== Fecal metabolites in mice with DSS-induced colitis compared with healthy mice ==

Dextran sulfate sodium (DSS) in drinking water damages the colonic epithelium of mice and causes an inflammation resembling ulcerative colitis. Feces from C57BL/6J mice with DSS colitis were compared with feces from untreated mice at the end of a 14-day study, using untargeted liquid chromatography–mass spectrometry. Fecal metabolites reflect both the host and the gut microbiota, which colitis disturbs.

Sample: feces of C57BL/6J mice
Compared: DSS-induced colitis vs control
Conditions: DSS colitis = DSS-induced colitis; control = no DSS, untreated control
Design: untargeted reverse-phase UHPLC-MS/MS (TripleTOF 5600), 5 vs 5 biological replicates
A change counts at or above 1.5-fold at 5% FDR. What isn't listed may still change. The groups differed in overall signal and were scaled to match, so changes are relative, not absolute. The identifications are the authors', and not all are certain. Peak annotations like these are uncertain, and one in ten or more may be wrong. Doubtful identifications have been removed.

Of 89 compounds tested, 11 were higher and 8 lower in “DSS colitis” than in “control”.

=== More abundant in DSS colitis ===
name	fold_change
Indolelactic acid	18x
Hydroxyphenyllactic acid	6x
LPC 18:2	5.5x
Ala-Pro	4.5x
LPC 16:0	3.5x
Phe-Pro	2.7x
Val-Pro	2.2x
Gly-Pro	2.1x
Gluconic acid	2x
Succinic acid	1.9x
Methylmalonic acid	1.8x

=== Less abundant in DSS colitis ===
metabolite	fold_change
CMP	23x
Inosine	15x
Xanthosine	6.6x
Guanosine	5.8x
Uridine	4.9x
Carbamoylaspartic acid	2.8x
Deoxycholic acid	2x
Enterolactone	1.6x

In colitis, indolelactic acid and hydroxyphenyllactic acid, which gut bacteria make from aromatic amino acids, rise, as do several proline-containing dipeptides. Nucleosides and nucleotides fall: CMP, inosine, xanthosine, guanosine and uridine. The rise in lysophosphatidylcholines may partly reflect blood and shed cells from the inflamed mucosa.